Field warming and metabolites in rice inferior-spikelet grains at 15 days after flowering

Rice plants in the field were warmed during grain filling, by about 2 °C during the day and 4 °C at night, and compared with plants at ambient temperature. Dehulled grains from inferior spikelets, which flower later and fill more slowly than superior spikelets, were sampled 15 days after flowering and profiled by untargeted liquid chromatography–mass spectrometry.

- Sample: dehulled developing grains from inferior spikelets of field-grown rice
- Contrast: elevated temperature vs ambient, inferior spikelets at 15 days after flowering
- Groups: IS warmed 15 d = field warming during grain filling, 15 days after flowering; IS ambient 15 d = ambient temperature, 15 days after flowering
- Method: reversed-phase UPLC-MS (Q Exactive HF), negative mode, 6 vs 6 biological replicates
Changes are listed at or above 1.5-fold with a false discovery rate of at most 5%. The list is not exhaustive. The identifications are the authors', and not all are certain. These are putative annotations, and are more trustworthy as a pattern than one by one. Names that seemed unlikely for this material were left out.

Of 57 compounds compared, 8 were higher and 3 lower in “IS warmed 15 d” than in “IS ambient 15 d”.

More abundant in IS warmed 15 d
Glycerophosphoethanolamine: 5.7×, 6/6 agree; N-Acetylglutamic acid: 4.5×, 6/6 agree; 2'-Deoxymugineic acid: 4.2×, 6/6 agree; Isovitexin: 3.2×, 6/6 agree; LPE 18:0: 2.4×, 6/6 agree; Isoschaftoside: 1.7×, 6/6 agree; Pantothenic acid: 1.6×, 6/6 agree; Aspartic acid: 1.6×, 6/6 agree.

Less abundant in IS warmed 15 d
12-Hydroxyjasmonic acid: 21×, 6/6 agree; 2-Oxoglutaric acid: 2.1×, 6/6 agree; LPI 18:3: 2×, 6/6 agree.

The jasmonate catabolite 12-hydroxyjasmonic acid dropped roughly twentyfold in warmed grains, while N-acetylglutamic acid, glycerophosphoethanolamine and the iron-chelating phytosiderophore 2'-deoxymugineic acid rose severalfold. Many of these shifts also separate early from later grain samples, so part of the difference likely reflects faster development of inferior grains under warming rather than a direct response to heat.